**Cer 18:1;O2/26:0**

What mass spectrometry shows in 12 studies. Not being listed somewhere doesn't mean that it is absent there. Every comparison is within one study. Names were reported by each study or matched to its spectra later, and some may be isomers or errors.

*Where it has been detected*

- blood serum (Homo sapiens); 2 studies
- skin (Mus musculus); 2 studies
- NCI-H460 cells (Homo sapiens); 1 study
- saliva (Homo sapiens); 1 study
- urine (Homo sapiens); 1 study
- gingiva (Homo sapiens); 1 study
- blood plasma (Homo sapiens); 1 study
- epidermis (Mus musculus); 1 study
- EO771 cells (Mus musculus); 1 study
- milk (Mus musculus); 1 study
- brain (Mus musculus); 1 study
- bone marrow-derived megakaryocytes (Mus musculus); 1 study

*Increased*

- day 3 vs day 1 of megakaryocyte differentiation, in megakaryocytes differentiated in culture with thrombopoietin from bone marrow cells of adult C57BL/6J mice: 2.2-fold (n=3)
- Fatp4 knockout with Fatp1 transgene vs Fatp4 knockout, in ceramide fraction of free lipids from epidermis of newborn mice: 2.6-fold (n=4)

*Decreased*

- Fatp4 knockout vs heterozygous control, in ceramide fraction of free lipids from epidermis of newborn mice: 2.8-fold (n=4)